**Xanthosine 5'-monophosphate**

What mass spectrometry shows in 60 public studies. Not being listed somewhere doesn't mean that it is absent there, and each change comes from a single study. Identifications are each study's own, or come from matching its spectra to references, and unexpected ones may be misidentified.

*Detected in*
cultured cells (Salmonella enterica): 3 studies
cultured cells (Escherichia coli): 2 studies
cultured cells (Helicobacter pylori): 2 studies
cultured cells (Microcystis aeruginosa): 2 studies
heart (Mus musculus): 2 studies
salivary gland (Aedes aegypti): 1 study
Malpighian tubules (Bombyx mori): 1 study
liver (Bos grunniens): 1 study
uterus (Capra hircus): 1 study
cultured cells (Comamonas testosteroni): 1 study
head (Drosophila melanogaster): 1 study
biofilm (Enterococcus faecalis): 1 study
mycelium (Glomerella cingulata): 1 study
HONE-1 cells (Homo sapiens): 1 study
H1792 cells (Homo sapiens): 1 study
colostrum (Homo sapiens): 1 study
HEK293 cells (Homo sapiens): 1 study
AGS cells (Homo sapiens): 1 study
pluripotent stem cells (Homo sapiens): 1 study
definitive endoderm (Homo sapiens): 1 study
PC-3M cells (Homo sapiens): 1 study
skin (Homo sapiens): 1 study
patient-derived xenograft tumor (Homo sapiens with Mus musculus): 1 study
glioblastoma xenograft (Homo sapiens with Mus musculus): 1 study
THP-1 cells (Homo sapiens): 1 study
pancreas (Homo sapiens): 1 study
ISE6 cells (Ixodes scapularis): 1 study
ISE6 cells (Ixodes scapularis with Anaplasma phagocytophilum): 1 study
ISE6 cells (Ixodes scapularis with Borrelia burgdorferi): 1 study
ISE6 cells (Ixodes scapularis with Rickettsia buchneri): 1 study
mycelium (Kitasatospora aureofaciens): 1 study
cultured cells (Klebsiella pneumoniae): 1 study
colon (Macaca fascicularis): 1 study
tumor-associated macrophages (Mus musculus): 1 study
MSIE cells (Mus musculus): 1 study
liver (Mus musculus): 1 study
NIH-3T3 cells (Mus musculus): 1 study
embryonic fibroblasts (Mus musculus): 1 study
brain (Mus musculus): 1 study
striatum (Mus musculus): 1 study
longissimus dorsi muscle (Ovis aries): 1 study
mycelium (Penicillium italicum): 1 study
fruiting body (Pleurotus geesteranus): 1 study
cultured cells (Prochlorococcus marinus): 1 study
cultured cells (Proteus mirabilis): 1 study
cultured cells (Pseudomonas aeruginosa): 1 study
cultured cells (Pseudomonas umsongensis): 1 study
CTX TNA2 cells (Rattus norvegicus): 1 study
leaf (Solanum habrochaites): 1 study
glandular trichome (Solanum habrochaites): 1 study
leaf (Solanum lycopersicum): 1 study
glandular trichome (Solanum lycopersicum): 1 study
cultured cells (Staphylococcus aureus): 1 study
cultured cells (Streptococcus pneumoniae): 1 study
cultured cells (Streptomyces virginiae): 1 study
cultured cells (Sulfitobacter sp.): 1 study
immature Sertoli cells (Sus scrofa): 1 study
sausage (Sus scrofa): 1 study
cultured cells (Synechococcus sp.): 1 study

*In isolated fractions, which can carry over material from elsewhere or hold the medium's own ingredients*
cultured cells, culture medium (Akkermansia muciniphila): 1 study
cultured cells, culture medium (Limosilactobacillus fermentum): 1 study

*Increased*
cells of Pseudomonas umsongensis strain CR14; pvdA deletion vs wild type, both grown with 2.0 mg/L cadmium: 2.4-fold (n=6)
mycelium of Streptomyces strain KH13 (Streptomyces virginiae) scraped from CPDA plates; confrontation culture with fungal pathogen vs KH13 grown alone: 1.9-fold (n=3)
Streptococcus pneumoniae D39 cells grown in chemically defined medium; spxB mutant vs wild type: 1.7-fold (n=6)
Streptococcus pneumoniae D39 cells grown in chemically defined medium; spxB lctO double mutant vs wild type: 2.4-fold (n=6)
Escherichia coli K-12 cells grown in shake flasks; stationary phase (1 d) vs exponential phase, on glucose: 2.5-fold (n=3)
Escherichia coli K-12 cells grown in shake flasks; stationary phase (3 d) vs exponential phase, on glucose: 98-fold (n=3)
Escherichia coli K-12 cells grown in shake flasks; NCM3722 vs BW25113, both on glucose: 2.8-fold (n=3)
pancreatic tissue from patients with pancreatic ductal adenocarcinoma; PDAC tumor vs non-tumor pancreatic tissue: 1.6-fold (n=33)
human PC-3M prostate cancer cells; KMT9α siRNA knockdown vs control siRNA (72 h): 3.1-fold (n=6)
skin biopsies from the lower leg of older human adults; chronic venous ulcer edge vs unwounded skin: 1.5-fold (n=9)

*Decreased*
LB broth culture supernatant for Sphingomonas paucimobilis; Sphingomonas paucimobilis-conditioned vs uninoculated LB medium: 24-fold (n=3)
Streptococcus suis ATCC 700794 cells grown in Todd-Hewitt broth to exponential phase; tylosin-selected macrolide-resistant strain vs sensitive parent strain: 3.3-fold (n=6)
definitive endoderm cells differentiated from human pluripotent stem cells vs human pluripotent stem cells; definitive endoderm vs pluripotent stem cells, wild type: 2.9-fold (n=8)
heads of mixed-sex adult Drosophila melanogaster on the iso31 background; redeye mutant vs iso31 control: 1.8-fold (n=5)
preservative-free low-temperature pork sausage in natural porcine casing; storage at 20 °C for 10 days vs day 0: 1.8-fold (n=6)
preservative-free low-temperature pork sausage in natural porcine casing; storage at 20 °C for 12 days vs day 0: 1.8-fold (n=6)